**Small molecules in feces of control male C57BL/6J mice, positive-ion LC-MS**

Feces were collected from male C57BL/6J mice given a PBS vehicle, the normal control group in a study of colonic bleeding caused by the factor Xa inhibitor rivaroxaban and its treatment with a mixed Bifidobacterium-containing probiotic. Fecal metabolites come from the host, the diet and the gut microbiota. Compounds were measured by untargeted reversed-phase LC-MS in positive ion mode, and names are putative annotations from accurate mass and MS/MS spectra.

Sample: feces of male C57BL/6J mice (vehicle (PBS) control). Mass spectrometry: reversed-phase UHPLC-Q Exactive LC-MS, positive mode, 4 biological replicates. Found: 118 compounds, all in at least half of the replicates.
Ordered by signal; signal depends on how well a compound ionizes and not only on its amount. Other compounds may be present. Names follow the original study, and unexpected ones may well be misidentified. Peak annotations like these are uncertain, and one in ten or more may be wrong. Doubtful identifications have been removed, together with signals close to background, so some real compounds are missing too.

rank	metabolite
1	LPC 16:0
2	Phenylalanine
3	5-Hydroxyindoleacetic acid
4	Urobilin
5	LPE 16:0
6	Tyrosine
7	Leu-Pro
8	Choline
9	Tyr-Leu
10	Methionine
11	Deoxyadenosine
12	Phytosphingosine
13	Guanine
14	Thymine
15	Cytosine
16	LPE 18:2
17	4-Pyridoxic acid
18	Adenosine
19	LPC 16:1
20	9,10-DiHOME
21	CAR 18:2
22	Deoxycarnitine
23	Uracil
24	CAR 16:0
25	LPE 18:1
26	Xanthine
27	MG 16:0
28	Phe-Pro
29	CAR 18:1
30	CAR 16:1
31	Val-Ile
32	N2-Acetyllysine
33	N-Acetylglucosamine
34	CAR 14:0
35	Indole-3-carboxaldehyde
36	Ile-Glu
37	4-Guanidinobutanoic acid
38	3-Hydroxyanthranilic acid
39	Gly-Leu
40	Glu-Val
41	Ala-Pro
42	Xanthurenic acid
43	Asp-Leu
44	Creatinine
45	Nicotinamide
46	Carnitine
47	Gly-Pro
48	N1-Acetylspermidine
49	Leu-Glu
50	MG 18:2
51	CAR 14:1
52	7-Ketodeoxycholic acid
53	Gly-Phe
54	Thr-Leu
55	Ile-Lys
56	Val-Pro
57	N-Acetylcadaverine
58	Pro-Ala
59	Pyridoxine
60	Glu-Met
61	Ile-Ser
62	N-Acetylputrescine
63	Trp-Pro
64	Ile-Ala
65	Val-Leu
66	Leu-Gln
67	Thr-Phe
68	Tryptamine
69	Leu-Ser
70	5-Hydroxytryptophan
71	Trimethyllysine
72	Arg-Leu
73	Leu-Phe
74	Inosine
75	LPC 20:4
76	Pyridoxamine
77	CAR 12:0
78	Tyr-Gly
79	Asp-Ile
80	Tyr-Tyr
81	N8-Acetylspermidine
82	Asn-Phe
83	Leu-Leu
84	Leu-Gly
85	Tyr-Ser
86	Ala-Leu
87	Glu-Ile
88	Ile-Leu
89	Glycitein
90	Phe-Ala
91	Ile-Phe
92	CAR 3:0
93	Riboflavin
94	Tyr-Val
95	Pheophorbide A
96	Leu-Trp
97	N-Acetylmethionine
98	Gly-Trp
99	Tyr-Lys
100	Lys-Tyr
101	MG 18:1
102	Ornithine
103	5'-Methylthioadenosine
104	Cyclo(Gly-Pro)
105	Thr-Trp
106	4-Hydroxyproline
107	N-Acetylphenylalanine
108	CAR 5:0
109	Val-Tyr
110	Dihydrocaffeic acid
111	Val-His
112	Val-Ser
113	Arg-Phe
114	Ile-Asn
115	Urobilinogen
116	Lys-Phe
117	Leu-Lys
118	Tyr-Phe

Lysophosphatidylcholine 16:0 and phenylalanine lead the list, followed by 5-hydroxyindoleacetic acid and urobilin, a bilirubin breakdown product formed by gut bacteria. Many short peptides appear, consistent with protein digestion in the gut, alongside acylcarnitines and lysophosphatidylethanolamines. Identities are putative.